Title: Phenylacetylalanine

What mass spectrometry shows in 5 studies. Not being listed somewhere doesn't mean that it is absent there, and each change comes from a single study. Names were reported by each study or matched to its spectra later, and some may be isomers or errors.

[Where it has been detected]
- urine (Homo sapiens) | 3 studies
- feces (Felis catus) | 1 study
- blood serum (Sus scrofa) | 1 study